SM 32:2;O2

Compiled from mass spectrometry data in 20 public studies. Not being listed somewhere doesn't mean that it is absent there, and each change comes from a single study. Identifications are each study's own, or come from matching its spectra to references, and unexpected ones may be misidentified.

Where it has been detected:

blood plasma (Homo sapiens) [9 studies]
blood serum (Homo sapiens) [3 studies]
blood serum (Mus musculus) [2 studies]
breast milk (Homo sapiens) [1 study]
Ramos cells (Homo sapiens) [1 study]
blood plasma (Mus musculus) [1 study]
lens fiber cells (Mus musculus) [1 study]
alveolar macrophages (Mus musculus) [1 study]
blood serum (Rattus norvegicus) [1 study]

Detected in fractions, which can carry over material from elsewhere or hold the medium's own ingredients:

blood plasma, very-low-density lipoproteins (Homo sapiens) [1 study]

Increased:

high-fat diet vs standard diet, wild type, in blood serum of adult male C57BL/6J mice: 6.3x (n=4)
high-fat diet vs standard diet, NQO1 transgenic, in blood serum of adult male C57BL/6J mice: 7.5x (n=5)
high-fat diet vs standard diet, NQO1 transgenic, in visceral white adipose tissue of adult male C57BL/6J mice: quantified only in NQO1-Tg high-fat diet (n=5)